**Tyr-Thr**

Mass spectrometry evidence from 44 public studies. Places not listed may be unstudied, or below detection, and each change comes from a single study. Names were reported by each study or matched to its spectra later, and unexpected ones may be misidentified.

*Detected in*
intestinal contents (Larimichthys crocea) — 2 studies
colon contents (Mus musculus) — 2 studies
feces (Mus musculus) — 2 studies
liver (Mus musculus) — 2 studies
cecal contents (Mus musculus) — 2 studies
intestinal contents (Acrossocheilus fasciatus) — 1 study
salivary gland (Aedes aegypti) — 1 study
cultured cells (Alexandrium pacificum) — 1 study
whole plant (Arabidopsis thaliana) — 1 study
fruiting body (Auricularia heimuer) — 1 study
sperm (Crassostrea gigas) — 1 study
hindgut (Cyprinus carpio) — 1 study
hindgut (Cyprinus carpio with Aeromonas hydrophila) — 1 study
liver (Eleutheronema tetradactylum) — 1 study
intestine (Eleutheronema tetradactylum) — 1 study
cultured cells (Escherichia coli) — 1 study
cecal contents (Gallus gallus) — 1 study
jejunal contents (Gallus gallus) — 1 study
vagina (Homo sapiens) — 1 study
diabetic foot ulcer (Homo sapiens with Staphylococcus aureus) — 1 study
saliva (Homo sapiens) — 1 study
feces (Homo sapiens) — 1 study
colorectum (Homo sapiens) — 1 study
intestinal contents (Micropterus salmoides) — 1 study
hepatocellular carcinoma (Mus musculus) — 1 study
tumor-associated macrophages (Mus musculus) — 1 study
colon (Mus musculus) — 1 study
colonic contents (Mus musculus) — 1 study
bone marrow-derived macrophages (Mus musculus) — 1 study
cultured cells (Nostoc sp.) — 1 study
longissimus dorsi muscle (Ovis aries) — 1 study
gill (Penaeus vannamei) — 1 study
root (Prunus mume with Prunus persica) — 1 study
root (Prunus mume) — 1 study
sausage (Sus scrofa) — 1 study
mycelium (Verticillium dahliae) — 1 study
fermented vegetable (microbial community with Brassica napus with Allium chrysanthum) — 1 study

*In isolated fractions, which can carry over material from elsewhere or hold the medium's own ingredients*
cultured cells, culture medium (Enterococcus faecium) — 1 study
cultured cells, culture medium (Lacticaseibacillus rhamnosus) — 1 study
cultured cells, culture medium (Limosilactobacillus fermentum) — 1 study
cultured cells, culture medium (Saccharomyces cerevisiae) — 1 study
cultured cells, culture medium (Saccharomyces cerevisiae with Weissella confusa) — 1 study
cultured cells, culture medium (Weissella confusa) — 1 study

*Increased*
uric acid (6400 µmol/L, 48 h) vs MRS medium alone, in conditioned MRS medium of Lacticaseibacillus rhamnosus M2b cultures: 2.2x (n=6)
fermentation day 5 vs day 0, in Huang Suan fermented vegetable made from young rapeseed pods and Allium chrysanthum: 3.9x (n=3)
fermentation day 10 vs day 0, in Huang Suan fermented vegetable made from young rapeseed pods and Allium chrysanthum: 4.2x (n=3)
fermentation day 15 vs day 0, in Huang Suan fermented vegetable made from young rapeseed pods and Allium chrysanthum: 4.3x (n=3)
fermentation day 20 vs day 0, in Huang Suan fermented vegetable made from young rapeseed pods and Allium chrysanthum: 4.3x (n=3)
storage at 20 °C for 8 days vs day 0, in preservative-free low-temperature pork sausage in natural porcine casing: 2.7x (n=6)
storage at 20 °C for 10 days vs day 0, in preservative-free low-temperature pork sausage in natural porcine casing: 7x (n=6)
storage at 20 °C for 12 days vs day 0, in preservative-free low-temperature pork sausage in natural porcine casing: 8.2x (n=6)

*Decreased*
Weissella confusa-conditioned medium vs fresh YPDM, in culture supernatant of Saccharomyces cerevisiae F23: 2x (n=3)
after vs before S. cerevisiae F23 cultivation in Weissella-conditioned medium, in culture supernatant of Saccharomyces cerevisiae F23 vs culture supernatant of Weissella confusa AR1038 grown in YPDM, filter-sterilized: 2.2x (n=3)
tetracycline vs saline, in liver of male ICR mice: 2.1x (n=7)